Leaf metabolites of yacón (Smallanthus sonchifolius) at 45 versus 15 days after sprouting

Yacón plants propagated from one clone were grown in a field in southern Germany. The first well-expanded leaf was compared between plants 45 days and 15 days after sprouting, both still in the leaf-development phase, using untargeted LC-MS in positive-ion mode. The 45-day collection fell on a day of especially high solar radiation.

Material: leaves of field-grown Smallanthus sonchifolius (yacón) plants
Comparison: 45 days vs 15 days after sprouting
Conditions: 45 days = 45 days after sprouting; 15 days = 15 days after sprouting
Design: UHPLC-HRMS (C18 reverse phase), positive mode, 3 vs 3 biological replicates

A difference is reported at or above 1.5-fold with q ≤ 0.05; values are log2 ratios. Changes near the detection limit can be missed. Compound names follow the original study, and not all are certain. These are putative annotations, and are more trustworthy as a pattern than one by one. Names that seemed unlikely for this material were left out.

Of 9 compounds compared, 1 was higher and none lower in “45 days” than in “15 days”.

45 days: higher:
Pentahydroxymethoxyflavone glycoside: +9.4, 3/3 agree.

A pentahydroxy-methoxyflavone glycoside is higher at 45 days; it is barely detectable at 15 days, so the size of the fold is poorly determined. Because plant age and weather change together, the difference cannot be credited to development alone.